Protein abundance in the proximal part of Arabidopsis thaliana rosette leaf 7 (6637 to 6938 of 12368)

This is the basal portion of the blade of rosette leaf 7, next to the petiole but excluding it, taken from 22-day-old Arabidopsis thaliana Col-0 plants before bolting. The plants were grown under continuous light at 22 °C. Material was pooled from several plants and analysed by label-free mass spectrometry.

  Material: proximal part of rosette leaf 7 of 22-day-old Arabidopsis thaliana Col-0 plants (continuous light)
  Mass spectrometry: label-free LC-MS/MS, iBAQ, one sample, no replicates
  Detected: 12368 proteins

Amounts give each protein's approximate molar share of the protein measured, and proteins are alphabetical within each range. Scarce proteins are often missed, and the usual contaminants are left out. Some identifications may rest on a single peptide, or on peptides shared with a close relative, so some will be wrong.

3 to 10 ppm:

| gene | protein name |
| --- | --- |
| AAE2 | Isovalerate--CoA ligase AAE2 |
| AAP4 | Amino acid permease 4 |
| ABCC2 | ABC transporter C family member 2 |
| ACR3 | ACT domain-containing protein ACR3 |
| AGM2 | Arabinogalactan O-methyltransferase 2 |
| AKR4C11 | Aldo-keto reductase family 4 member C11 |
| AKRP | Ankyrin repeat domain-containing protein, chloroplastic |
| AMC9 | Metacaspase-9 |
| ANN3 | Annexin D3 |
| AOX1A | Ubiquinol oxidase 1a, mitochondrial |
| APC3 | Calcium-dependent mitochondrial ATP-magnesium/phosphate carrier protein 3 |
| APUM2 | Pumilio homolog 2 |
| ARF2 | Auxin response factor 2 |
| ARO1 |  |
| ARR1 | Two-component response regulator ARR1 |
| ASIL2 | Trihelix transcription factor ASIL2 |
| At1g01930 | Uncharacterized protein At1g01930 |
| At1g02870 | Nucleolar protein 16 |
| At1g03370 | C2 and GRAM domain-containing protein At1g03370 |
| At1g06050 | Protein ENHANCED DISEASE RESISTANCE 2 C-terminal domain-containing protein |
| At1g06060 | LisH and RanBPM domains containing protein |
| At1g06200 | Peptidase S24/S26A/S26B/S26C family protein |
| At1g07830 | Large ribosomal subunit protein uL29m |
| At1g08570 | Thioredoxin-like 1-1, chloroplastic |
| At1g09290 | Uncharacterized protein At1g09290 |
| At1g15860 | Defective in cullin neddylation protein |
| At1g16445 | tRNA (mnm(5)s(2)U34)-methyltransferase, chloroplastic |
| At1g18180 | 3-oxo-5-alpha-steroid 4-dehydrogenase (DUF1295) |
| AT1G18460 |  |
| At1g21480 | Exostosin family protein |
| At1g24300 | GYF domain-containing protein |
| At1g25520 | GDT1-like protein 4 |
| At1g29030 | Apoptosis inhibitory protein 5 (API5) |
| At1g29300 | Uncharacterized protein At1g29300 |
| At1g30130 | At1g30130 |
| At1g31130 | Polyadenylate-binding protein 1-B-binding protein |
| At1g34420 | Protein kinase domain-containing protein |
| At1g35220 | FAM91 carboxy-terminus protein |
| At1g35710 | Probable leucine-rich repeat receptor-like protein kinase At1g35710 |
| At1g43910 | AAA-ATPase At1g43910 |
| At1g44770 | At1g44770 |
| At1g47820 | (thale cress) hypothetical protein |
| At1g48970 | Translation initiation factor eIF2B subunit delta |
| At1g52270 | Uncharacterized protein F19K6.11 |
| At1g52370 | Large ribosomal subunit protein uL22c |
| At1g52540 | non-specific serine/threonine protein kinase |
| At1g61100 | Disease resistance protein (TIR class) |
| At1g61740 | Sulfite exporter TauE/SafE family protein 2 |
| At1g71900 | Probable magnesium transporter NIPA4 |
| At1g77260 | Probable methyltransferase PMT10 |
| At1g77930 | J domain-containing protein |
| At1g80160 | GLYI7 |
| At2g04865 | Protein MAIN-LIKE 2 |
| At2g11000 | Uncharacterized protein At2g11000 |
| At2g19130 | G-type lectin S-receptor-like serine/threonine-protein kinase At2g19130 |
| At2g25130 | ARM repeat superfamily protein |
| At2g26920 | (thale cress) hypothetical protein |
| At2g28360 | SIT4 phosphatase-associated family protein |
| At2g29370 | Tropinone reductase homolog At2g29370 |
| At2g29590 | Acyl-coenzyme A thioesterase 13 |
| At2g30710 | Expressed protein |
| At2g33435 | (thale cress) hypothetical protein |
| At2g35736 | Uncharacterized protein |
| At2g37470 | Histone H2B.4 |
| At2g38580 | Mitochondrial ATP synthase D chain-related protein |
| AT2G39210 |  |
| At2g39725 | (thale cress) hypothetical protein |
| At2g41900 | Zinc finger CCCH domain-containing protein 30 |
| At2g42230 | TBCC domain-containing protein 1 |
| At2g44200 | At2g44200/F6E13.34 |
| At2g44710 | RNA-binding (RRM/RBD/RNP motifs) family protein |
| At2g44730 | Alcohol dehydrogenase transcription factor Myb/SANT-like family protein |
| At2g46420 | At2g46420/F11C10.11 |
| At2g47370 | Calcium-dependent phosphotriesterase superfamily protein |
| At3g06150 | (thale cress) hypothetical protein |
| At3g09850 | G-patch domain-containing protein |
| At3g12685 | Acid phosphatase/vanadium-dependent haloperoxidase-related protein |
| AT3G12915 |  |
| At3g17340 | ARM repeat superfamily protein |
| At3g20800 | Cell differentiation protein RCD1 homolog |
| At3g20920 | Translocation protein SEC62 |
| At3g23900 | RNA recognition motif (RRM)-containing protein |
| AT3G24420 |  |
| At3g47120 | Zinc finger CCCH domain-containing protein 42 |
| At3g47630 | Phosphatidate cytidylyltransferase, mitochondrial |
| At3g48200 | Transmembrane protein |
| AT3G49800 |  |
| AT3G49990 |  |
| At3g51320 | Pentatricopeptide repeat-containing protein At3g51320 |
| At3g52155 | Uncharacterized protein At3g52155, chloroplastic |
| At3g54040 | PAR1 protein |
| At3g55240 | Uncharacterized protein At3g55240 |
| At3g56120 | tRNA (guanine(37)-N(1))-methyltransferase 1 |
| At3g58640 | non-specific serine/threonine protein kinase |
| At4g01410 | At4g01410 |
| At4g02010 | AT4g02010/T10M13_2 |
| At4g06744 | Uncharacterized protein At4g06744 |
| At4g08940 | At4g08940 |
| At4g09340 | Uncharacterized protein AT4g09340 |
| At4g12070 | Uncharacterized protein At4g12070/F16J13_140 |
| At4g16770 | AT4G16770 protein |
| AT4G17420 |  |
| At4g18905 | Transducin/WD40 repeat-like superfamily protein |
| At4g19390 | Uncharacterized protein family (UPF0114) |
| At4g22300 | Probable carboxylesterase SOBER1-like |
| At4g24160 | 1-acylglycerol-3-phosphate O-acyltransferase |
| AT4G25150 |  |
| At4g25300 | SRG1-like protein |
| At4g26310 | Elongation factor P (EF-P) family protein |
| At4g27750 | ISI1 |
| At4g28450 | DDB1- and CUL4-associated factor 13 |
| At4g31360 | Uncharacterized protein AT4g31360 |
| At4g36680 | Small ribosomal subunit protein mL103 (rPPR7) |
| At4g37920 | Uncharacterized protein At4g37920 |
| At4g39830 | L-ascorbate oxidase |
| At4g39840 | Cell wall integrity/stress response component-like protein |
| At5g04610 | (thale cress) hypothetical protein |
| At5g09890 | non-specific serine/threonine protein kinase |
| At5g17060 | ADP-ribosylation factor |
| AT5G17270 |  |
| At5g18940 | At5g18940 |
| At5g22040 | At5g22040 |
| At5g22120 | Uncharacterized protein At5g22120 |
| At5g24060 | Pentatricopeptide repeat (PPR) superfamily protein |
| At5g25040 | Probable folate-biopterin transporter 5 |
| At5g25630 | Pentatricopeptide repeat-containing protein At5g25630 |
| At5g27990 | Pre-rRNA-processing protein TSR2 |
| At5g28630 | Uncharacterized protein |
| At5g40080 | Uncharacterized protein |
| At5g41870 | At5g41870 |
| At5g43450 | 1-aminocyclopropane-1-carboxylate oxidase homolog 10 |
| At5g46230 | Uncharacterized protein At5g46230 |
| At5g48970 | Mitochondrial thiamine diphosphate carrier 2 |
| AT5G50340 |  |
| At5g52010 | C2H2-type domain-containing protein |
| At5g54090 | DNA mismatch repair protein MutS2-like |
| At5g60840 | Uncharacterized protein |
| At5g61260 | Calmodulin-binding domain-containing protein |
| At5g63440 | UPF0235 protein At5g63440 |
| At5g66900 | Probable disease resistance protein At5g66900 |
| ATG4B | Cysteine protease ATG4b |
| ATG6 | Beclin-1-like protein |
| ATG8E | Autophagy-related protein 8e |
| ATL55 | E3 ubiquitin-protein ligase RING1 |
| ATP23 | Mitochondrial inner membrane protease ATP23 |
| B'ETA | Serine/threonine protein phosphatase 2A 59 kDa regulatory subunit B' eta isoform |
| BAD1 | Ankyrin repeat-containing protein BDA1 |
| BBD2 | Bifunctional nuclease 2 |
| BHLH153 | Transcription factor bHLH153 |
| BSK6 | Serine/threonine-protein kinase BSK6 |
| CAF1-7 | Probable CCR4-associated factor 1 homolog 7 |
| CALS3 | Callose synthase 3 |
| CAR1 | Protein C2-DOMAIN ABA-RELATED 1 |
| CAT9 | Cationic amino acid transporter 9, chloroplastic |
| CBL10 | Calcineurin B-like protein 10 |
| CENH3 | Histone H3-like centromeric protein CENH3 |
| CER3 | Very-long-chain aldehyde decarbonylase CER3 |
| CHER1 | Choline transporter protein 1 |
| CID12 | Polyadenylate-binding protein-interacting protein 12 |
| CID3 | Polyadenylate-binding protein-interacting protein 3 |
| CID9 | Polyadenylate-binding protein-interacting protein 9 |
| CML50 | Probable calcium-binding protein CML50 |
| CNX2 | GTP 3',8-cyclase, mitochondrial |
| CPI1 | Cycloeucalenol cycloisomerase |
| CPK6 | Calcium-dependent protein kinase 6 |
| CRCK2 | Calmodulin-binding receptor-like cytoplasmic kinase 2 |
| CSA1 | Disease resistance-like protein CSA1 |
| CSLG3 | Cellulose synthase-like protein G3 |
| CSN6B | COP9 signalosome complex subunit 6b |
| CUV | Pre-mRNA-splicing factor ATP-dependent RNA helicase DEAH7 |
| CYP21-2 | Peptidyl-prolyl cis-trans isomerase CYP21-2 |
| CYP81K1 |  |
| DHS | Deoxyhypusine synthase |
| DRT111 | DNA-damage-repair/toleration protein 111 |
| EIF3B-2 |  |
| ELP2 | Elongator complex protein 2 |
| emb1273 |  |
| EMB2769 |  |
| ENP1 | Bystin |
| EPSIN3 | Clathrin interactor EPSIN 3 |
| EREL1 | PX domain-containing protein EREL1 |
| FAO4B | Long-chain-alcohol oxidase FAO4B |
| FH | Frataxin, mitochondrial |
| FIS1B | Mitochondrial fission 1 protein B |
| FPA | Flowering time control protein FPA |
| FRO3 | Ferric reduction oxidase 3, mitochondrial |
| GCP3 | Gamma-tubulin complex component 3 |
| GK3 | Guanylate kinase 3, chloroplastic |
| GRXS10 | Monothiol glutaredoxin-S10 |
| HISN5B | Imidazoleglycerol-phosphate dehydratase 2, chloroplastic |
| HOS1 | E3 ubiquitin-protein ligase HOS1 |
| HR4 | RPW8-like protein 4 |
| HSFA5 | Heat stress transcription factor A-5 |
| HSPRO2 | Nematode resistance protein-like HSPRO2 |
| HVA22A | HVA22-like protein a |
| IDN2 | Protein INVOLVED IN DE NOVO 2 |
| IMPA6 | Importin subunit alpha-6 |
| IRK | Probable LRR receptor-like serine/threonine-protein kinase IRK |
| LARP1B | La-related protein 1B |
| LBD32 | LOB domain-containing protein 32 |
| LHT2 | Lysine histidine transporter 2 |
| LPE1 | Protein LOW PHOTOSYNTHETIC EFFICIENCY 1, chloroplastic |
| LPEAT2 | Lysophospholipid acyltransferase LPEAT2 |
| LRK10L-2.5 | LEAF RUST 10 DISEASE-RESISTANCE LOCUS RECEPTOR-LIKE PROTEIN KINASE-like 2.5 |
| LSH10 | Protein LIGHT-DEPENDENT SHORT HYPOCOTYLS 10 |
| LYM3 | LysM domain-containing GPI-anchored protein 3 |
| MEE14 | CCG-binding protein 1 |
| MES17 | Methylesterase 17 |
| MIOX4 | Inositol oxygenase 4 |
| MKP1 | Protein-tyrosine-phosphatase MKP1 |
| MORC1 | Protein MICRORCHIDIA 1 |
| MTR4 | DExH-box ATP-dependent RNA helicase DExH9 |
| MUB4 | Membrane-anchored ubiquitin-fold protein 4 |
| NEK5 | Serine/threonine-protein kinase Nek5 |
| NF-YB11 | DNA polymerase II subunit B4 |
| NPC1 | Non-specific phospholipase C1 |
| NPF1.2 | Protein NRT1/ PTR FAMILY 1.2 |
| NPSN12 | Novel plant SNARE 12 |
| NRAMP4 | Metal transporter Nramp4 |
| NSRA | Nuclear speckle RNA-binding protein A |
| NUP107 | Nuclear pore complex protein NUP107 |
| NUP214 | Nuclear pore complex protein NUP214 |
| NUP96 | Nuclear pore complex protein NUP96 |
| OFUT27 | O-fucosyltransferase 27 |
| OTU3 | OVARIAN TUMOR DOMAIN-containing deubiquitinating enzyme 3 |
| PAP15 | Purple acid phosphatase 15 |
| PBL36 | Serine/threonine-protein kinase PBL36 |
| PCMP-E1 | Pentatricopeptide repeat-containing protein At5g59600 |
| PER66 | Peroxidase 66 |
| PEX6 | Peroxisomal ATPase PEX6 |
| PFD6 | Prefoldin subunit 6 |
| PNP2 | Polyribonucleotide nucleotidyltransferase 2, mitochondrial |
| POB1 | BTB/POZ domain-containing protein POB1 |
| POT7 | Potassium transporter 7 |
| PPC6-1 | Probable protein phosphatase 2C 33 |
| PSAD2 | Photosystem I reaction center subunit II-2, chloroplastic |
| PUP14 | Purine permease 14 |
| PVA43 | Vesicle-associated protein 4-3 |
| RCF3 | RNA-binding KH domain-containing protein RCF3 |
| RDR4 | Probable RNA-dependent RNA polymerase 4 |
| RFC2 | Replication factor C subunit 2 |
| RFC3 | Replication factor C subunit 3 |
| RIPK | Serine/threonine-protein kinase RIPK |
| RMI1 | RecQ-mediated genome instability protein 1 |
| RNE | Ribonuclease E/G-like protein, chloroplastic |
| RNL | tRNA ligase 1 |
| RPA3A | Replication protein A 14 kDa subunit A |
| RPP8L2 | Probable disease resistance RPP8-like protein 2 |
| RPS16-2 | Small ribosomal subunit protein bS16m/bS16c |
| RRP6L2 | Protein RRP6-like 2 |
| RS2Z33 | Serine/arginine-rich splicing factor RS2Z33 |
| RUS6 | Protein root UVB sensitive 6 |
| SAC1 | Phosphatidylinositol-3-phosphatase SAC1 |
| SAP2 | Zinc finger A20 and AN1 domain-containing stress-associated protein 2 |
| SBE3 | 1,4-alpha-glucan-branching enzyme 3, chloroplastic/amyloplastic |
| SCPL27 | Serine carboxypeptidase-like 27 |
| SDH7A | Succinate dehydrogenase subunit 7A, mitochondrial |
| SERGT1 | Peptidyl serine alpha-galactosyltransferase |
| SGR1 | Magnesium dechelatase SGR1, chloroplastic |
| SPHK2 | Sphingosine kinase 2 |
| SPL1 | Squamosa promoter-binding-like protein 1 |
| SQE1 | Squalene epoxidase 1 |
| SRK2I | Serine/threonine-protein kinase SRK2I |
| SRL1 | Pre-mRNA splicing factor SR-like 1 |
| STIPL1 | Septin and tuftelin-interacting protein 1 homolog 1 |
| STY8 | Serine/threonine-protein kinase STY8 |
| SUC4 | Sucrose transport protein SUC4 |
| SULTR3;3 | Probable sulfate transporter 3.3 |
| SULTR4;1 | Sulfate transporter 4.1, chloroplastic |
| SUMM2 | Disease resistance protein SUMM2 |
| SWI3B | SWI/SNF complex subunit SWI3B |
| SYP21 | Syntaxin-21 |
| TAF12B | Transcription initiation factor TFIID subunit 12b |
| TAF4B | Transcription initiation factor TFIID subunit 4b |
| TAR2 | Tryptophan aminotransferase-related protein 2 |
| TBL24 | Protein trichome birefringence-like 24 |
| TBL41 | Protein trichome birefringence-like 41 |
| TBL5 | Protein trichome birefringence-like 5 |
| TFIIB2 | Transcription initiation factor IIB-2 |
| THO2 | THO complex subunit 2 |
| TON2 | Probable serine/threonine-protein phosphatase 2A regulatory subunit B'' subunit TON2 |
| TPR16 |  |
| TPS10 | Probable alpha,alpha-trehalose-phosphate synthase [UDP-forming] 10 |
| TRZ3 | tRNase Z TRZ3, mitochondrial |
| TYRAAT1 | Arogenate dehydrogenase 1, chloroplastic |
| UBP10 | Ubiquitin carboxyl-terminal hydrolase 10 |
| UBP8 | Ubiquitin carboxyl-terminal hydrolase 8 |
| UGE2 | UDP-glucose 4-epimerase 2 |
| UGE3 | Bifunctional UDP-glucose 4-epimerase and UDP-xylose 4-epimerase 3 |
| UGT71B2 | UDP-glycosyltransferase 71B2 |
| UGT72D1 | UDP-glycosyltransferase 72D1 |
| ULI3 |  |
| VCR | Varicose-related protein |
| VP22-1 | Vacuolar protein sorting-associated protein 22 homolog 1 |
| VPS2.1 | Vacuolar protein sorting-associated protein 2 homolog 1 |
| VPS2.3 | Vacuolar protein sorting-associated protein 2 homolog 3 |
| VPS24-1 | Vacuolar protein sorting-associated protein 24 homolog 1 |
| WDL2 | Protein WVD2-like 2 |
| WRKY25 | Probable WRKY transcription factor 25 |
| XI-1 | Myosin-5 |
| XRCC4 | DNA repair protein XRCC4 |
| XYN1 | Endo-1,4-beta-xylanase 1 |